# PE 36:6

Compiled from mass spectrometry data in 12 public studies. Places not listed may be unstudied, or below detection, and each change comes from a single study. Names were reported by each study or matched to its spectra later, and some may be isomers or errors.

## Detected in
- root (Arabidopsis thaliana) — 2 studies
- whole body (Anopheles coluzzii with Plasmodium falciparum) — 1 study
- shoot (Arabidopsis thaliana) — 1 study
- seedling (Arabidopsis thaliana) — 1 study
- wing (Bombyx mori) — 1 study
- young adult (Caenorhabditis elegans) — 1 study
- seed (Chenopodium formosanum) — 1 study
- seed (Chenopodium quinoa) — 1 study
- liver (Mus musculus) — 1 study
- inner ear (Mus musculus) — 1 study
- ovary (Mytilus edulis) — 1 study
- testis (Mytilus edulis) — 1 study
- leaf (Solanum lycopersicum) — 1 study
- ocean water column (microbial community) — 1 study

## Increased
- tunicamycin (100 ng/ml) vs DMSO, ire1a ire1b double mutant, in roots of 14-day-old Arabidopsis thaliana seedlings grown in vitro: 1.6× (n=6)
- tunicamycin (100 ng/ml) vs DMSO, IRE1A-complemented double mutant, in roots of 14-day-old Arabidopsis thaliana seedlings grown in vitro: 1.6× (n=6)